**TG 16:0_16:1_20:5**

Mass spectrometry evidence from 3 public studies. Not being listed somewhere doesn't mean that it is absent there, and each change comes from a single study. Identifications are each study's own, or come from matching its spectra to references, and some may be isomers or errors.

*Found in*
- coelomic fluid (Azumapecten farreri) | 1 study
- kidney marrow (Danio rerio) | 1 study
- liver (Mus musculus) | 1 study